== Polar metabolites in mature milk of Dezhou donkeys (Equus asinus) ==

Dezhou donkeys are a large Chinese breed kept partly for milk. Their mature milk was collected at least two weeks after foaling. It was extracted with cold methanol, acetonitrile and water to keep the water-soluble metabolites, then analysed by HILIC separation and positive-mode electrospray mass spectrometry.

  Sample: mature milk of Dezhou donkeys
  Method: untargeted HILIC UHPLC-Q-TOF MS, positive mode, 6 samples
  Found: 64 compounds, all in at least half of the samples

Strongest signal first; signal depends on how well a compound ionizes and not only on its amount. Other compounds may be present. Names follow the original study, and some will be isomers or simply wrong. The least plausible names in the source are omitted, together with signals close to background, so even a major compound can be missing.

1. Glycerophosphocholine
2. CAR 2:0
3. Carnitine
4. Creatine
5. Betaine
6. Creatinine
7. CAR 5:0
8. CAR 3:0
9. Lactose
10. Isobutyrylcarnitine
11. PC 16:0_18:2
12. Glutamic acid
13. Pantothenic acid
14. GMP
15. Glutamine
16. Arginine
17. Nicotinamide
18. CAR 6:0
19. Histidine
20. 3-Hydroxyisovalerylcarnitine
21. CAR 4:0
22. Hippuric acid
23. Pro-Leu
24. N-Methylhistidine
25. PC 14:0_16:0
26. LPC 16:0
27. LNFP III
28. UDP-galactose
29. LacCer 18:1;O2/16:0
30. Adenosine
31. 3-Hydroxybutyrylcarnitine
32. UMP
33. PE 16:0_18:2
34. Threonine
35. PC 18:1_18:1
36. Citrulline
37. Urocanic acid
38. NMN
39. CDP-choline
40. Phenylalanine
41. DG 18:1_18:2
42. Glycerophosphoethanolamine
43. SM 34:1;O2
44. Asparagine
45. CAR 8:0
46. 5'-Methylthioadenosine
47. Nicotinic acid
48. N6,N6,N6-Trimethyllysine
49. DG 18:0_18:2
50. Tryptophan
51. CAR 14:0
52. Tyrosine
53. ADMA
54. myo-Inositol
55. Pyridoxal
56. Methionine
57. DG 16:0_18:1
58. Pro-Pro
59. Pro-Hyp
60. Glucose 1-phosphate
61. CAR 12:0
62. Thiamine monophosphate
63. SM 18:1;O2/18:1
64. SM 18:1;O2/22:0

Glycerophosphocholine tops the list, ahead of acetylcarnitine, carnitine and creatine. A five-carbon acylcarnitine (CAR 5:0) ranks high, above propionylcarnitine. The glycolipid lactosylceramide and the oligosaccharide LNFP III were also detected.